TG 18:1_20:1_20:1

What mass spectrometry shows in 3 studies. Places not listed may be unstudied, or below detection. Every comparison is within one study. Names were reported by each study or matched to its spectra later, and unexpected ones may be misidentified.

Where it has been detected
• shoot (Arabidopsis thaliana); 1 study
• seed (Arabidopsis thaliana); 1 study
• liver (Mus musculus); 1 study

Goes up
• 100 ng/ml tunicamycin vs 0.01% DMSO mock, wild type, in shoots of 14-day-old Arabidopsis thaliana seedlings grown in vitro: 1.7x (n=6)
• 30 ng/ml tunicamycin vs 0.003% DMSO mock, ire1a ire1b double mutant, in shoots of 14-day-old Arabidopsis thaliana seedlings grown in vitro: 3.7x (n=6)
• 100 ng/ml tunicamycin vs 0.01% DMSO mock, ire1a ire1b double mutant, in shoots of 14-day-old Arabidopsis thaliana seedlings grown in vitro: 11x (n=6)
• ire1a ire1b double mutant vs wild type, both on 30 ng/ml tunicamycin, in shoots of 14-day-old Arabidopsis thaliana seedlings grown in vitro: 3.8x (n=6)
• ire1a ire1b double mutant vs wild type, both on 100 ng/ml tunicamycin, in shoots of 14-day-old Arabidopsis thaliana seedlings grown in vitro: 14x (n=6)